**Leaf metabolites of Arabidopsis med16 versus wild-type Col-0, three days after Pseudomonas syringae infection**

Wild-type Col-0 plants and plants with a T-DNA insertion in MED16 (SFR6), a tail subunit of the Mediator transcriptional co-regulator, were both infiltrated in the leaves with Pseudomonas syringae pv. tomato DC3000. Leaves were harvested 72 h later and profiled by reverse-phase LC-MS in positive ion mode.

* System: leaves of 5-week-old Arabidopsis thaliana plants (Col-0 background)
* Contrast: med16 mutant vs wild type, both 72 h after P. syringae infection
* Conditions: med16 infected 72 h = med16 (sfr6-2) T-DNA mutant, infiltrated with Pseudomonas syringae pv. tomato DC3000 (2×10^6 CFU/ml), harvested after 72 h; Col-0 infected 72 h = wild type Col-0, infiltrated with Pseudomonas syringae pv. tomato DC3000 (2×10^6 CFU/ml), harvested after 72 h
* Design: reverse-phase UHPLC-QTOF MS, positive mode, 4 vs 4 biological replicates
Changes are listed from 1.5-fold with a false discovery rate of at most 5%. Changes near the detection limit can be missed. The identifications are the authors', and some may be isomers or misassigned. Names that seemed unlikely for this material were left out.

Of 44 compounds tested, 31 were higher and 4 lower in “med16 infected 72 h” than in “Col-0 infected 72 h”.

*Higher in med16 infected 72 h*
{"molecule": "Jasmonoylisoleucine", "fold": "9.6-fold", "same direction in": "4/4"}
{"molecule": "LPC 18:3", "fold": "9.1-fold", "same direction in": "4/4"}
{"molecule": "LPE 16:0", "fold": "7.2-fold", "same direction in": "4/4"}
{"molecule": "LPC 16:0", "fold": "5.7-fold", "same direction in": "4/4"}
{"molecule": "LPC 18:0", "fold": "5.2-fold", "same direction in": "4/4"}
{"molecule": "LPE 18:2", "fold": "4.5-fold", "same direction in": "4/4"}
{"molecule": "LPC 18:2", "fold": "4.4-fold", "same direction in": "4/4"}
{"molecule": "Asp-Leu", "fold": "3.4-fold", "same direction in": "4/4"}
{"molecule": "LPC 18:1", "fold": "3.4-fold", "same direction in": "4/4"}
{"molecule": "Methionine", "fold": "3.2-fold", "same direction in": "4/4"}
{"molecule": "Pipecolic acid", "fold": "3.2-fold", "same direction in": "4/4"}
{"molecule": "gamma-Glu-Ile", "fold": "3.2-fold", "same direction in": "4/4"}
{"molecule": "Phe-Val", "fold": "3.1-fold", "same direction in": "4/4"}
{"molecule": "Ile-Ile", "fold": "3-fold", "same direction in": "4/4"}
{"molecule": "Proline", "fold": "3-fold", "same direction in": "4/4"}
{"molecule": "Tryptophan", "fold": "3-fold", "same direction in": "4/4"}
{"molecule": "Arginine", "fold": "3-fold", "same direction in": "4/4"}
{"molecule": "Phe-Ile", "fold": "3-fold", "same direction in": "4/4"}
{"molecule": "GABA", "fold": "3-fold", "same direction in": "4/4"}
{"molecule": "Ile-Leu", "fold": "2.8-fold", "same direction in": "4/4"}
{"molecule": "gamma-Glu-Leu", "fold": "2.7-fold", "same direction in": "4/4"}
{"molecule": "Phe-Glu", "fold": "2.3-fold", "same direction in": "4/4"}
{"molecule": "Leucine", "fold": "2.1-fold", "same direction in": "4/4"}
{"molecule": "Guanosine", "fold": "2-fold", "same direction in": "4/4"}
{"molecule": "Phenylalanine", "fold": "1.9-fold", "same direction in": "4/4"}
{"molecule": "Isoleucine", "fold": "1.8-fold", "same direction in": "4/4"}
{"molecule": "Sinapic acid", "fold": "1.8-fold", "same direction in": "4/4"}
{"molecule": "Threonine", "fold": "1.8-fold", "same direction in": "4/4"}
{"molecule": "5'-Methylthioadenosine", "fold": "1.7-fold", "same direction in": "4/4"}
{"molecule": "Tyrosine", "fold": "1.7-fold", "same direction in": "4/4"}
{"molecule": "Adenosine", "fold": "1.6-fold", "same direction in": "4/4"}

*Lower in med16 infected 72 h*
{"molecule": "8-Methylsulfinyloctyl isothiocyanate", "fold": "2.7-fold", "same direction in": "4/4"}
{"molecule": "Quercetin 3-[rhamnosyl-(1->2)-rhamnosyl-(1->6)-glucoside]", "fold": "2.4-fold", "same direction in": "4/4"}
{"molecule": "Kaempferol 3-(2''-rhamnosylgalactoside) 7-rhamnoside", "fold": "1.9-fold", "same direction in": "4/4"}
{"molecule": "Kaempferitrin", "fold": "1.7-fold", "same direction in": "4/4"}

Jasmonoyl-isoleucine is 9.6-fold higher in the mutant, and many lysophosphatidylcholine and lysophosphatidylethanolamine species, dipeptides and free amino acids are also elevated. Quercetin and kaempferol glycosides and 8-methylsulfinyloctyl isothiocyanate, derived from an aliphatic glucosinolate, are lower. Part of the difference may reflect unequal bacterial growth and disease severity between the genotypes, not only altered regulation.